Title: Polar metabolites in mouse C2C12 myotubes across resveratrol doses (negative-mode LC-MS)

Differentiated C2C12 myotubes were left untreated or exposed to 20 or 200 µM resveratrol for 4 h, then washed and extracted for HILIC LC-MS. Resveratrol is a plant stilbene polyphenol that cells conjugate to sulfates and glucuronides; glucuronidation uses UDP-glucuronic acid as the sugar donor.

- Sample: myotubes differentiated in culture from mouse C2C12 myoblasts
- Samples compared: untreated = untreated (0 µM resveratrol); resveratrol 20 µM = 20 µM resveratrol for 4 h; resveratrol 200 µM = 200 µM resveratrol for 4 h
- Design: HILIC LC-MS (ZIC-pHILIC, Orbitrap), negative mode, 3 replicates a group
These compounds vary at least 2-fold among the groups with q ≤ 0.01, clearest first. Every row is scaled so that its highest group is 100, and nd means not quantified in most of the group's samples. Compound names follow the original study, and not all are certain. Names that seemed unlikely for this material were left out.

{"name": "Resveratrol", "untreated": "<1", "resveratrol 20 µM": "<1", "resveratrol 200 µM": 100}
{"name": "Uracil", "untreated": 100, "resveratrol 20 µM": 76, "resveratrol 200 µM": 10}
{"name": "Cytidine", "untreated": 5, "resveratrol 20 µM": 9, "resveratrol 200 µM": 100}
{"name": "UDP-glucuronic acid", "untreated": 100, "resveratrol 20 µM": 84, "resveratrol 200 µM": 32}
{"name": "Diphosphoglyceric acid", "untreated": 100, "resveratrol 20 µM": 59, "resveratrol 200 µM": 33}
{"name": "Pantothenic acid", "untreated": 34, "resveratrol 20 µM": 42, "resveratrol 200 µM": 100}
{"name": "Uridine", "untreated": 29, "resveratrol 20 µM": 30, "resveratrol 200 µM": 100}
{"name": "Proline", "untreated": 43, "resveratrol 20 µM": 36, "resveratrol 200 µM": 100}
{"name": "Serine", "untreated": 39, "resveratrol 20 µM": 39, "resveratrol 200 µM": 100}
{"name": "Glutathione disulfide", "untreated": 34, "resveratrol 20 µM": 35, "resveratrol 200 µM": 100}
{"name": "Methionine", "untreated": 40, "resveratrol 20 µM": 41, "resveratrol 200 µM": 100}
{"name": "GDP", "untreated": 33, "resveratrol 20 µM": 45, "resveratrol 200 µM": 100}
{"name": "IMP", "untreated": 100, "resveratrol 20 µM": 38, "resveratrol 200 µM": 51}
{"name": "UDP-glucose", "untreated": 100, "resveratrol 20 µM": 74, "resveratrol 200 µM": 48}
{"name": "S-Adenosylhomocysteine", "untreated": 36, "resveratrol 20 µM": 65, "resveratrol 200 µM": 100}
{"name": "Uric acid", "untreated": 100, "resveratrol 20 µM": 78, "resveratrol 200 µM": 42}
{"name": "CDP-choline", "untreated": 100, "resveratrol 20 µM": 66, "resveratrol 200 µM": 43}

Resveratrol itself is by far highest at the high dose, while UDP-glucuronic acid, the donor consumed by glucuronidation, falls stepwise from untreated to 200 µM. Uracil drops sharply at 200 µM as cytidine and uridine rise, and several amino acids such as serine and methionine are higher at the top dose. Most shifts at 20 µM are small, and 200 µM is a high exposure that may stress the cells.